Title: Metabolites of whole mouse femur detected in negative ion mode

Femurs were taken from adult female C57BL/6J mice that were sham-operated, ovariectomized, or ovariectomized and then given zingerone by oral gavage at 100 mg/kg daily for eight weeks. Removing the ovaries causes oestrogen loss and is a standard model of postmenopausal bone loss. Zingerone is a phenolic compound from dried ginger. The bones were ground and extracted with cold methanol, and the polar and small lipid metabolites were measured by reverse-phase liquid chromatography–mass spectrometry in negative ion mode, with all three groups combined here.

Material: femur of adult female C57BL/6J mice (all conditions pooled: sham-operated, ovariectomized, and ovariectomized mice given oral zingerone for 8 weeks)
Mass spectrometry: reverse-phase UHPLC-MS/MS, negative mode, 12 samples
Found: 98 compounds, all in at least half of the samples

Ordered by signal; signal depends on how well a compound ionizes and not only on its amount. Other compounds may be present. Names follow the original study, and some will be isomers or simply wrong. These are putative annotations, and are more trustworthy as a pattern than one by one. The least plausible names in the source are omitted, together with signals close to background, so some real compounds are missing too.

rank,metabolite
1,Arachidonic acid
2,Taurine
3,Docosahexaenoic acid
4,Xanthine
5,Adrenic acid
6,LPC 16:0
7,Docosapentaenoic acid
8,Palmitic acid
9,Aspartic acid
10,Uridine
11,Ascorbic acid
12,Glutathione
13,Citric acid
14,LPC 18:2
15,LPC 18:1
16,Glutathione disulfide
17,N-Acetylalanine
18,FA 20:2
19,LPE 20:4
20,LPC 20:4
21,LPE 22:6
22,Malic acid
23,LPC 22:6
24,LPE 18:1
25,Glycerol 3-phosphate
26,LPC 18:0
27,Cysteine-glutathione disulfide
28,LPE 16:0
29,Stearic acid
30,UDP-N-acetylglucosamine
31,N-Acetylaspartic acid
32,LPE 18:0
33,LPC 16:1
34,Guanosine
35,LPE 18:2
36,UDP-glucose
37,CMP
38,FA 20:1
39,GMP
40,UMP
41,Isoleucine
42,Gluconic acid
43,Fumaric acid
44,LPS 18:1
45,Azelaic acid
46,GABA
47,Acetoacetic acid
48,Sedoheptulose 7-phosphate
49,LPC 14:0
50,"9,10-DiHOME"
51,Myristic acid
52,Citrulline
53,LPE 16:1
54,Glu-Glu
55,N-Glycolylneuraminic acid
56,Ribulose 5-phosphate
57,cis-Aconitic acid
58,Xanthosine
59,Ketoleucine
60,LPC 22:5
61,PE 18:1_20:4
62,3-Hydroxybutyric acid
63,CAR 16:0
64,Allantoin
65,gamma-Glu-Leu
66,N-Acetylglutamic acid
67,LPE 22:5
68,LPC 18:3
69,Anserine
70,2'-Deoxyinosine
71,Asp-Glu
72,Lysine
73,Glucuronic acid
74,Glu-Gln
75,4-Hydroxybenzoic acid
76,LPC 20:5
77,Bilirubin
78,Argininosuccinic acid
79,2-Hydroxy-3-methylbutyric acid
80,Cystine
81,4-Hydroxyphenyllactic acid
82,dTMP
83,2-Oxoglutaric acid
84,gamma-Glu-Tyr
85,ADP
86,Lauric acid
87,Ala-Leu
88,LPC 20:3
89,LPC 17:0
90,SDMA
91,FMN
92,Pyridoxal 5'-phosphate
93,S-Adenosylhomocysteine
94,Asp-Phe
95,CAR 4:0
96,2-Methylbutyrylcarnitine
97,Kynurenic acid
98,Capric acid

Free polyunsaturated fatty acids stand out near the top, led by arachidonic acid, docosahexaenoic acid, adrenic acid and docosapentaenoic acid, along with many lysophosphatidylcholines and lysophosphatidylethanolamines. Both reduced and oxidized glutathione, ascorbic acid and taurine are prominent, which fits a tissue with high antioxidant demand. The whole femur includes marrow and its blood, so marrow cells and blood contribute to the profile as well as mineralized bone.